Diacylglycerols and triacylglycerols across days 1, 3 and 7 of thrombopoietin-driven megakaryocyte differentiation from mouse bone marrow

Mouse bone marrow cells were cultured with thrombopoietin, and megakaryocytes were enriched on a BSA gradient after 1, 3 and 7 days. Neutral glycerolipids, the storage triacylglycerols and their diacylglycerol precursors and products, were measured by positive-mode direct-infusion shotgun mass spectrometry. Culture time, maturation and the purity of the fraction change together over the series.

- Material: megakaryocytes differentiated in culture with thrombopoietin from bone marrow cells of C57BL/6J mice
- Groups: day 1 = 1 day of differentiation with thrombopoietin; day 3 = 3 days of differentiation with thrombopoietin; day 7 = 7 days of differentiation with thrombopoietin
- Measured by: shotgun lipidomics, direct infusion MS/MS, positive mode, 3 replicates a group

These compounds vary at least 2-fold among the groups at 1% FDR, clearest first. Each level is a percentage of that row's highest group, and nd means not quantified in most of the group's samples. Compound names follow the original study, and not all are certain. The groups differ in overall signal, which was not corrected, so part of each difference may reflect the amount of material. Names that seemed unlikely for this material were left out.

- TG 56:5 | day 1 = 7, day 3 = 11, day 7 = 100
- TG 52:2 | day 1 = 10, day 3 = 46, day 7 = 100
- TG 54:2 | day 1 = 10, day 3 = 73, day 7 = 100
- TG 54:3 | day 1 = 11, day 3 = 36, day 7 = 100
- TG 48:1 | day 1 = 11, day 3 = 79, day 7 = 100
- DG 16:0_18:1 | day 1 = 14, day 3 = 87, day 7 = 100
- DG 18:0_18:1 | day 1 = 14, day 3 = 100, day 7 = 87
- TG 54:6 | day 1 = 24, day 3 = 8, day 7 = 100
- TG 54:4 | day 1 = 19, day 3 = 27, day 7 = 100
- TG 52:4 | day 1 = 34, day 3 = 16, day 7 = 100
- DG 16:0_16:0 | day 1 = 39, day 3 = 100, day 7 = 80

All of the varying triacylglycerols peak at day 7. Some, such as TG 54:6, TG 52:4 and TG 56:5, stay low at day 3, while others such as TG 48:1 and TG 54:2 already rise by then. Two diacylglycerols, DG 18:0_18:1 and DG 16:0_16:0, are highest at day 3.